**Methylnicotinamide**

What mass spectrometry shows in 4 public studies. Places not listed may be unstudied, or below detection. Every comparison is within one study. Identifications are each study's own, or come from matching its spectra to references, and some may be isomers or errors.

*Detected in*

HepG2 cells (Homo sapiens)	1 study
ciPTEC cells (Homo sapiens)	1 study
THP-1 cells (Homo sapiens)	1 study
ascending aorta (Homo sapiens)	1 study